## 9-Hydroxystearic acid

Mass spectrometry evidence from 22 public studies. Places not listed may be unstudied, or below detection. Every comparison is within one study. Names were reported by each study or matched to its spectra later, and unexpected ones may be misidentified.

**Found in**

- blood plasma (Homo sapiens); 11 studies
- blood serum (Homo sapiens); 6 studies
- HEK293 cells (Homo sapiens); 1 study
- colostrum (Homo sapiens); 1 study
- colon (Homo sapiens); 1 study
- breast milk (Homo sapiens); 1 study
- Panc 10.05 cells (Homo sapiens); 1 study